== SM 33:1;O2 ==

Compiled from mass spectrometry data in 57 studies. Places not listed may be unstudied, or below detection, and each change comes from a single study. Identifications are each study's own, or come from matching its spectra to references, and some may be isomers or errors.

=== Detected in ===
  blood plasma (Homo sapiens): 17 studies
  blood serum (Homo sapiens): 5 studies
  blood serum (Mus musculus): 3 studies
  liver (Mus musculus): 3 studies
  whole organism (Caenorhabditis elegans): 2 studies
  heart (Mus musculus): 2 studies
  wing (Bombyx mori): 1 study
  blood serum (Bos taurus): 1 study
  young adult (Caenorhabditis elegans): 1 study
  kidney marrow (Danio rerio): 1 study
  peripheral blood mononuclear cells (Homo sapiens): 1 study
  HL-60 cells (Homo sapiens): 1 study
  skeletal muscle (Homo sapiens): 1 study
  heart left ventricle (Homo sapiens): 1 study
  colorectal tumor (Homo sapiens): 1 study
  neuroblastoma PDX-derived organoid cells (Homo sapiens): 1 study
  A549 cells (Homo sapiens): 1 study
  HCT116 cells (Homo sapiens): 1 study
  DLD-1 cells (Homo sapiens): 1 study
  urine (Homo sapiens): 1 study
  N/TERT-1 cells (Homo sapiens): 1 study
  glioma cells (Homo sapiens): 1 study
  breast milk (Homo sapiens): 1 study
  Ramos cells (Homo sapiens): 1 study
  feces (Homo sapiens): 1 study
  blood plasma (Homo sapiens with Trypanosoma brucei): 1 study
  OVCAR-8 cells (Homo sapiens): 1 study
  786-O cells (Homo sapiens): 1 study
  breast cancer cell lines (Homo sapiens): 1 study
  spleen B cells (Mus musculus): 1 study
  epididymal white adipose tissue (Mus musculus): 1 study
  skeletal muscle (Mus musculus): 1 study
  visceral white adipose tissue (Mus musculus): 1 study
  embryonic stem cells (Mus musculus): 1 study
  alveolar macrophages (Mus musculus): 1 study
  blood serum (Rattus norvegicus): 1 study
  bone marrow adipose tissue (Sus scrofa): 1 study
  mammary adipose tissue (Sus scrofa): 1 study
  heart (Sus scrofa): 1 study

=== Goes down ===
  Parkinson's disease vs healthy controls [fasting blood plasma of adults]: 1.5× (n=50)